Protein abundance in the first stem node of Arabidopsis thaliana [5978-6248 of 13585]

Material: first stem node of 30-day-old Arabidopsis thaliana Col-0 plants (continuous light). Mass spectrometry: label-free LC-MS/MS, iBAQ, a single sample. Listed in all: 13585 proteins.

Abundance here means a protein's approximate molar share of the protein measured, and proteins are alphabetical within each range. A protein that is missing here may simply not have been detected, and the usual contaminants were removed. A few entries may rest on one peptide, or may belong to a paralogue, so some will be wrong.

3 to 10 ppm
{"gene": "ABCA10", "description": "ABC transporter A family member 10"}
{"gene": "ABCB20", "description": "ABC transporter B family member 20"}
{"gene": "ABCC4", "description": "ABC transporter C family member 4"}
{"gene": "ABCG29", "description": "ABC transporter G family member 29"}
{"gene": "ABCG34", "description": "ABC transporter G family member 34"}
{"gene": "ADF6", "description": "Actin-depolymerizing factor 6"}
{"gene": "ADT4", "description": "Arogenate dehydratase 4, chloroplastic"}
{"gene": "AHP5", "description": "Histidine-containing phosphotransfer protein 5"}
{"gene": "AO1", "description": "Primary amine oxidase 1"}
{"gene": "APC5", "description": "Anaphase-promoting complex subunit 5"}
{"gene": "APT2", "description": "Adenine phosphoribosyltransferase 2"}
{"gene": "ARID4", "description": "AT-rich interactive domain-containing protein 4"}
{"gene": "ARS1", "description": "Protein ABA AND ROS SENSITIVE 1"}
{"gene": "At1g01630", "description": "Putative polyphosphoinositide binding protein"}
{"gene": "At1g03760", "description": "Prefoldin chaperone subunit family protein"}
{"gene": "At1g04900", "description": "Protein arginine methyltransferase NDUFAF7"}
{"gene": "At1g11480", "description": "Eukaryotic translation initiation factor-like protein"}
{"gene": "At1g12760", "description": "E3 ubiquitin-protein ligase At1g12760"}
{"gene": "At1g12800", "description": "Uncharacterized protein At1g12800"}
{"gene": "At1g14390", "description": "Probable LRR receptor-like serine/threonine-protein kinase At1g14390"}
{"gene": "At1g14620", "description": "Large ribosomal subunit protein mL46"}
{"gene": "At1g14640", "description": "SWAP (Suppressor-of-White-APricot)/surp domain-containing protein"}
{"gene": "At1g15860", "description": "Defective in cullin neddylation protein"}
{"gene": "At1g18660", "description": "(thale cress) hypothetical protein"}
{"gene": "At1g20770", "description": "Vacuolar ATPase assembly protein VMA22"}
{"gene": "At1g25420", "description": "Uncharacterized protein At1g25420"}
{"gene": "AT1G25570", "description": ""}
{"gene": "At1g27750", "description": "Ubiquitin system component Cue protein"}
{"gene": "At1g30130", "description": "At1g30130"}
{"gene": "At1g33610", "description": "Uncharacterized protein"}
{"gene": "At1g33811", "description": "GDSL esterase/lipase At1g33811"}
{"gene": "At1g48170", "description": "Proteasome assembly chaperone"}
{"gene": "At1g52370", "description": "Large ribosomal subunit protein uL22c"}
{"gene": "At1g53440", "description": "Probable LRR receptor-like serine/threonine-protein kinase At1g53440"}
{"gene": "At1g53880", "description": "Translation initiation factor eIF2B subunit alpha"}
{"gene": "At1g60770", "description": "Large ribosomal subunit protein mL101 (rPPR4)"}
{"gene": "At1g62600", "description": "Flavin-containing monooxygenase FMO GS-OX-like 4"}
{"gene": "At1g67410", "description": "Exostosin family protein"}
{"gene": "At1g68070", "description": "RING-type E3 ubiquitin transferase"}
{"gene": "At1g71750", "description": "Hypoxanthine phosphoribosyltransferase"}
{"gene": "At1g71900", "description": "Probable magnesium transporter NIPA4"}
{"gene": "At1g72410", "description": "COP1-interacting protein-like protein"}
{"gene": "At1g73350", "description": "Ankyrin repeat protein"}
{"gene": "At1g74530", "description": "At1g74530"}
{"gene": "At1g78520", "description": "Carbohydrate-binding X8 domain superfamily protein"}
{"gene": "AT1G79070", "description": ""}
{"gene": "At1g80180", "description": "MAPK kinase substrate protein At1g80180"}
{"gene": "At2g05260", "description": "(thale cress) hypothetical protein"}
{"gene": "At2g12550", "description": "Uncharacterized protein At2g12550"}
{"gene": "At2g16860", "description": "Pre-mRNA-splicing factor SYF2"}
{"gene": "At2g18245", "description": "Alpha/beta-Hydrolases superfamily protein"}
{"gene": "At2g19340", "description": "Uncharacterized protein At2g19340"}
{"gene": "At2g27260", "description": "(thale cress) hypothetical protein"}
{"gene": "At2g27360", "description": "GDSL esterase/lipase At2g27360"}
{"gene": "At2g28360", "description": "SIT4 phosphatase-associated family protein"}
{"gene": "At2g30710", "description": "Expressed protein"}
{"gene": "At2g31710", "description": "Vacuolar ATPase assembly integral membrane protein VMA21 homolog"}
{"gene": "At2g31740", "description": "S-adenosyl-L-methionine-dependent methyltransferases superfamily protein"}
{"gene": "At2g32150", "description": "Haloacid dehalogenase-like hydrolase (HAD) superfamily protein"}
{"gene": "At2g32450", "description": "Uncharacterized TPR repeat-containing protein At2g32450"}
{"gene": "At2g33585", "description": "Subtilisin-like protease"}
{"gene": "At2g41900", "description": "Zinc finger CCCH domain-containing protein 30"}
{"gene": "At2g42230", "description": "TBCC domain-containing protein 1"}
{"gene": "At2g42770", "description": "Expressed protein"}
{"gene": "At2g42975", "description": "(thale cress) hypothetical protein"}
{"gene": "At2g44730", "description": "Alcohol dehydrogenase transcription factor Myb/SANT-like family protein"}
{"gene": "At2g44970", "description": "Uncharacterized protein At2g44970"}
{"gene": "At2g46560", "description": "Uncharacterized protein At2g46560"}
{"gene": "At2g47060", "description": "Probable receptor-like protein kinase At2g47060"}
{"gene": "At3g01380", "description": "GPI ethanolamine phosphate transferase 1"}
{"gene": "At3g01810", "description": "Uncharacterized protein At3g01810"}
{"gene": "At3g03340", "description": "Uncharacterized protein At3g03340"}
{"gene": "At3g07030", "description": "Alba DNA/RNA-binding protein"}
{"gene": "At3g07440", "description": "Uncharacterized protein"}
{"gene": "At3g07690", "description": "Glycerol-3-phosphate dehydrogenase [NAD(+)] At3g07690, cytosolic"}
{"gene": "At3g08960", "description": "ARM repeat superfamily protein"}
{"gene": "At3g09100", "description": "mRNA guanylyltransferase"}
{"gene": "At3g12760", "description": "Defective in cullin neddylation protein"}
{"gene": "At3g13480", "description": "Nuclear polyadenylated RNA-binding protein"}
{"gene": "At3g16230", "description": "AT3G16230 protein"}
{"gene": "At3g19120", "description": "AT3g19120/MVI11_3"}
{"gene": "At3g19870", "description": "AP-5 complex subunit beta-like protein"}
{"gene": "At3g24360", "description": "3-hydroxyisobutyryl-CoA hydrolase-like protein 4, mitochondrial"}
{"gene": "At3g26085", "description": "CAAX amino terminal protease family protein"}
{"gene": "At3g26760", "description": "Alcohol dehydrogenase-like protein"}
{"gene": "At3g45310", "description": "Thiol protease aleurain-like"}
{"gene": "At3g46100", "description": "Histidine--tRNA ligase, chloroplastic/mitochondrial"}
{"gene": "At3g47010", "description": "Glycosyl hydrolase family protein"}
{"gene": "At3g47610", "description": "(thale cress) hypothetical protein"}
{"gene": "At3g57320", "description": "Threonine-tRNA ligase 2"}
{"gene": "AT3G58110", "description": ""}
{"gene": "At3g58180", "description": "Deoxyhypusine hydroxylase"}
{"gene": "At3g59630", "description": "2-(3-amino-3-carboxypropyl)histidine synthase subunit 2"}
{"gene": "At3g60480", "description": "StAR lipid transfer-like protein"}
{"gene": "At3g62710", "description": "Uncharacterized protein"}
{"gene": "At4g03120", "description": "U1 small nuclear ribonucleoprotein C"}
{"gene": "At4g04180", "description": "P-loop containing nucleoside triphosphate hydrolases superfamily protein"}
{"gene": "At4g12070", "description": "Uncharacterized protein At4g12070/F16J13_140"}
{"gene": "At4g15640", "description": "Adenylyl cyclase"}
{"gene": "At4g17270", "description": "Putative MO25-like protein At4g17270"}
{"gene": "At4g17540", "description": "Uncharacterized protein"}
{"gene": "At4g17650", "description": "(thale cress) hypothetical protein"}
{"gene": "At4g18070", "description": "AT4G18070 protein"}
{"gene": "At4g18253", "description": "Receptor Serine/Threonine kinase-like protein"}
{"gene": "At4g18905", "description": "Transducin/WD40 repeat-like superfamily protein"}
{"gene": "At4g20720", "description": "GD3B"}
{"gene": "At4g22360", "description": "SWIB complex BAF60b domain-containing protein"}
{"gene": "At4g27390", "description": "Uncharacterized protein AT4g27390"}
{"gene": "At4g29870", "description": "At4g29870"}
{"gene": "At4g31350", "description": "Core-2/I-branching beta-1,6-N-acetylglucosaminyltransferase family protein"}
{"gene": "At4g33490", "description": "Eukaryotic aspartyl protease family protein"}
{"gene": "At4g37020", "description": "Uncharacterized protein"}
{"gene": "At4g38670", "description": "Thaumatin-like protein"}
{"gene": "At4g39420", "description": "Spatacsin carboxy-terminus protein"}
{"gene": "At5g01260", "description": "Carbohydrate-binding-like fold"}
{"gene": "At5g06120", "description": "ARM repeat superfamily protein"}
{"gene": "At5g06360", "description": "Ribosome biogenesis protein NSA2 homolog"}
{"gene": "At5g06770", "description": "Zinc finger CCCH domain-containing protein 52"}
{"gene": "AT5G10200", "description": ""}
{"gene": "At5g10290", "description": "Probable LRR receptor-like serine/threonine-protein kinase At5g10290"}
{"gene": "At5g11280", "description": "(thale cress) hypothetical protein"}
{"gene": "At5g15680", "description": "(thale cress) hypothetical protein"}
{"gene": "At5g15880", "description": "At5g15880"}
{"gene": "At5g17510", "description": "Glutamine-rich protein"}
{"gene": "At5g22120", "description": "Uncharacterized protein At5g22120"}
{"gene": "At5g22200", "description": "Late embryogenesis abundant (LEA) hydroxyproline-rich glycoprotein family"}
{"gene": "At5g27490", "description": "Protein YIP"}
{"gene": "AT5G40660", "description": ""}
{"gene": "AT5G41020", "description": ""}
{"gene": "At5g42660", "description": "TOD1/MUCI70 glycosyltransferase-like domain-containing protein"}
{"gene": "At5g44380", "description": "Berberine bridge enzyme-like 24"}
{"gene": "At5g44390", "description": "Berberine bridge enzyme-like 25"}
{"gene": "At5g46230", "description": "Uncharacterized protein At5g46230"}
{"gene": "At5g52370", "description": "28S ribosomal S34 protein"}
{"gene": "AT5G55900", "description": ""}
{"gene": "At5g57270", "description": "Core-2/I-branching beta-1,6-N-acetylglucosaminyltransferase family protein"}
{"gene": "At5g60720", "description": "Uncharacterized protein"}
{"gene": "At5g61540", "description": "Probable isoaspartyl peptidase/L-asparaginase 3"}
{"gene": "ATG4B", "description": "Cysteine protease ATG4b"}
{"gene": "AXL1", "description": "NEDD8-activating enzyme E1 regulatory subunit AXL"}
{"gene": "B'ETA", "description": "Serine/threonine protein phosphatase 2A 59 kDa regulatory subunit B' eta isoform"}
{"gene": "BGAL17", "description": "Beta-galactosidase 17"}
{"gene": "BGLU15", "description": "Beta-glucosidase 15"}
{"gene": "BI-1", "description": "Bax inhibitor 1"}
{"gene": "BRR2C", "description": "DExH-box ATP-dependent RNA helicase DExH14"}
{"gene": "CCZ1B", "description": "Vacuolar fusion protein CCZ1 homolog B"}
{"gene": "CEP1", "description": "KDEL-tailed cysteine endopeptidase CEP1"}
{"gene": "CER3", "description": "Very-long-chain aldehyde decarbonylase CER3"}
{"gene": "CHR12", "description": "Probable ATP-dependent DNA helicase CHR12"}
{"gene": "CHUP1", "description": "Protein CHUP1, chloroplastic"}
{"gene": "CITRX", "description": "Thioredoxin-like protein CITRX, chloroplastic"}
{"gene": "CPK9", "description": "Calcium-dependent protein kinase 9"}
{"gene": "CRK5", "description": "CDPK-related kinase 5"}
{"gene": "CSU1", "description": "E3 ubiquitin-protein ligase CSU1"}
{"gene": "CUV", "description": "Pre-mRNA-splicing factor ATP-dependent RNA helicase DEAH7"}
{"gene": "CYCT1-5", "description": "Cyclin-T1-5"}
{"gene": "CYP40", "description": "Peptidyl-prolyl cis-trans isomerase CYP40"}
{"gene": "CYP704A2", "description": ""}
{"gene": "DGS1", "description": "Protein DGS1, mitochondrial"}
{"gene": "DHS", "description": "Deoxyhypusine synthase"}
{"gene": "DRT111", "description": "DNA-damage-repair/toleration protein 111"}
{"gene": "DXO1", "description": "NAD-capped RNA hydrolase DXO1"}
{"gene": "EIF(ISO)4G2", "description": "Eukaryotic translation initiation factor isoform 4G-2"}
{"gene": "ELM1", "description": "Mitochondrial fission protein ELM1"}
{"gene": "EML1", "description": "Protein EMSY-LIKE 1"}
{"gene": "ENAP1", "description": "Trihelix transcription factor ENAP1"}
{"gene": "FBP1", "description": "Folate-binding protein 1"}
{"gene": "FEY", "description": "Dehydrogenase/reductase SDR family member FEY"}
{"gene": "FLN1", "description": "Fructokinase-like 1, chloroplastic"}
{"gene": "FPP3", "description": "Filament-like plant protein 3"}
{"gene": "FSD3", "description": "Superoxide dismutase [Fe] 3, chloroplastic"}
{"gene": "GATC", "description": "Glutamyl-tRNA(Gln) amidotransferase subunit C, chloroplastic/mitochondrial"}
{"gene": "GEK1", "description": "D-aminoacyl-tRNA deacylase"}
{"gene": "GNAT5", "description": "GCN5-related N-acetyltransferase 5, chloroplastic"}
{"gene": "GNAT9", "description": "GCN5-related N-acetyltransferase 9"}
{"gene": "GNT2", "description": "Alpha-1,6-mannosyl-glycoprotein 2-beta-N-acetylglucosaminyltransferase"}
{"gene": "GOS11", "description": "Golgi SNAP receptor complex member 1-1"}
{"gene": "GRIK2", "description": "Serine/threonine-protein kinase GRIK2"}
{"gene": "HLP", "description": "Large ribosomal subunit protein uL14mz"}
{"gene": "HTH", "description": "Protein HOTHEAD"}
{"gene": "HUA1", "description": "Zinc finger CCCH domain-containing protein 37"}
{"gene": "ICR2", "description": "Interactor of constitutive active ROPs 2, chloroplastic"}
{"gene": "IMPA9", "description": "Importin subunit alpha-9"}
{"gene": "IREH1", "description": "Probable serine/threonine protein kinase IREH1"}
{"gene": "KELP", "description": "RNA polymerase II transcriptional coactivator KELP"}
{"gene": "KIN7O", "description": "Kinesin-like protein KIN-7O"}
{"gene": "KNAT1", "description": "Homeobox protein knotted-1-like 1"}
{"gene": "LCD", "description": "L-cysteine desulfhydrase"}
{"gene": "LCV2", "description": "Protein LIKE COV 2"}
{"gene": "LDOX", "description": "Leucoanthocyanidin dioxygenase"}
{"gene": "MAD1", "description": "Mitotic spindle checkpoint protein MAD1"}
{"gene": "MAP65-7", "description": "65-kDa microtubule-associated protein 7"}
{"gene": "MED18", "description": "Mediator of RNA polymerase II transcription subunit 18"}
{"gene": "MIP2", "description": "MAG2-interacting protein 2"}
{"gene": "MIP3", "description": "Sec1 family domain-containing protein MIP3"}
{"gene": "MON1", "description": "Vacuolar fusion protein MON1 homolog"}
{"gene": "MPK20", "description": "Mitogen-activated protein kinase 20"}
{"gene": "MTPC4", "description": "Metal tolerance protein C4"}
{"gene": "MURE", "description": "UDP-N-acetylmuramoyl-L-alanyl-D-glutamate--2,6-diaminopimelate ligase MurE homolog, chloroplastic"}
{"gene": "NHL2", "description": "NDR1/HIN1-like protein 2"}
{"gene": "NUP107", "description": "Nuclear pore complex protein NUP107"}
{"gene": "NUP43", "description": "Nuclear pore complex protein NUP43"}
{"gene": "OEP61", "description": "Outer envelope protein 61"}
{"gene": "OM64", "description": "Outer envelope protein 64, mitochondrial"}
{"gene": "OPT7", "description": "Oligopeptide transporter 7"}
{"gene": "PBC2", "description": "Proteasome subunit beta type-3-B"}
{"gene": "PES2", "description": "Phytyl ester synthase 2, chloroplastic"}
{"gene": "PEX5", "description": "Peroxisome biogenesis protein 5"}
{"gene": "PHOX1", "description": "Protein PHOX1"}
{"gene": "PME25", "description": "Probable pectinesterase/pectinesterase inhibitor 25"}
{"gene": "PME64", "description": "Probable pectinesterase/pectinesterase inhibitor 64"}
{"gene": "PNSB3", "description": "Photosynthetic NDH subunit of subcomplex B 3, chloroplastic"}
{"gene": "POLD2", "description": "DNA polymerase delta small subunit"}
{"gene": "PRA1D", "description": "PRA1 family protein D"}
{"gene": "PRA1F2", "description": "PRA1 family protein F2"}
{"gene": "PTAC10", "description": "Protein PLASTID TRANSCRIPTIONALLY ACTIVE 10"}
{"gene": "PTB", "description": "Polypyrimidine tract-binding protein homolog 1"}
{"gene": "PTST", "description": "Protein PTST homolog 3, chloroplastic"}
{"gene": "PUB13", "description": "U-box domain-containing protein 13"}
{"gene": "PUMP2", "description": "Mitochondrial uncoupling protein 2"}
{"gene": "PYL4", "description": "Abscisic acid receptor PYL4"}
{"gene": "RALF23", "description": "Rapid alkalinization factor 23"}
{"gene": "RFC4", "description": "Replication factor C subunit 4"}
{"gene": "RGLG2", "description": "E3 ubiquitin-protein ligase RGLG2"}
{"gene": "RIC2", "description": "CRIB domain-containing protein RIC2"}
{"gene": "RLP54", "description": "Receptor-like protein 54"}
{"gene": "RNS2", "description": "Ribonuclease 2"}
{"gene": "RP2", "description": "Pyruvate, phosphate dikinase regulatory protein 2"}
{"gene": "RPA3A", "description": "Replication protein A 14 kDa subunit A"}
{"gene": "rpoB", "description": "DNA-directed RNA polymerase subunit beta"}
{"gene": "rpoC1", "description": "DNA-directed RNA polymerase subunit beta'"}
{"gene": "rpoC2", "description": "DNA-directed RNA polymerase subunit beta''"}
{"gene": "RPP13L4", "description": "Disease resistance RPP13-like protein 4"}
{"gene": "RPS25D", "description": "Small ribosomal subunit protein eS25x"}
{"gene": "RPS2D", "description": "Small ribosomal subunit protein uS5w"}
{"gene": "RRP41", "description": "Exosome complex component RRP41 homolog"}
{"gene": "RRP45B", "description": "Exosome complex component RRP45B"}
{"gene": "RRP6L2", "description": "Protein RRP6-like 2"}
{"gene": "RS2Z32", "description": "Serine/arginine-rich splicing factor RS2Z32"}
{"gene": "RS2Z33", "description": "Serine/arginine-rich splicing factor RS2Z33"}
{"gene": "SBT1.2", "description": "Subtilisin-like protease SBT1.2"}
{"gene": "SBT5.6", "description": "Subtilisin-like protease SBT5.6"}
{"gene": "SDC", "description": "Serine decarboxylase"}
{"gene": "SEC61G3", "description": "Protein transport protein Sec61 subunit gamma-3"}
{"gene": "SEU", "description": "Transcriptional corepressor SEUSS"}
{"gene": "SKL1", "description": "Probable inactive shikimate kinase like 1, chloroplastic"}
{"gene": "SKL2", "description": "Probable inactive shikimate kinase like 2, chloroplastic"}
{"gene": "SMD3A", "description": "Small nuclear ribonucleoprotein SmD3a"}
{"gene": "SMG7", "description": "Nonsense-mediated mRNA decay factor SMG7"}
{"gene": "SMU2", "description": "Suppressor of mec-8 and unc-52 protein homolog 2"}
{"gene": "SPS4", "description": "Sucrose-phosphate synthase 4"}
{"gene": "SR", "description": "Serine racemase"}
{"gene": "SRM1", "description": "Transcription factor SRM1"}
{"gene": "STKL1", "description": "Transcription factor STKL1"}
{"gene": "SWAP1", "description": "SUPPRESSOR-OF-WHITE-APRICOT/SURP RNA-binding domain containing protein 1"}
{"gene": "SWI3C", "description": "SWI/SNF complex subunit SWI3C"}
{"gene": "SYD", "description": "Chromatin structure-remodeling complex protein SYD"}
{"gene": "THO3", "description": "THO complex subunit 3"}
{"gene": "TIC", "description": "Protein TIME FOR COFFEE"}
{"gene": "TOM20-4", "description": "Mitochondrial import receptor subunit TOM20-4"}
{"gene": "TOPP4", "description": "Serine/threonine-protein phosphatase PP1 isozyme 4"}
{"gene": "TPS11", "description": "Probable alpha,alpha-trehalose-phosphate synthase [UDP-forming] 11"}
{"gene": "TYRAAT1", "description": "Arogenate dehydrogenase 1, chloroplastic"}
{"gene": "UGT90A1", "description": "UDP-glycosyltransferase 90A1"}
{"gene": "VHA-B3", "description": "V-type proton ATPase subunit B3"}
{"gene": "WAVH1", "description": "E3 ubiquitin-protein ligase WAVH1"}
{"gene": "WAVH2", "description": "Probable E3 ubiquitin-protein ligase WAVH2"}
{"gene": "WDL2", "description": "Protein WVD2-like 2"}
{"gene": "WRKY12", "description": "Probable WRKY transcription factor 12"}
{"gene": "YAO", "description": "U3 snoRNP-associated protein-like YAO"}
{"gene": "ZW10", "description": "Centromere/kinetochore protein zw10 homolog"}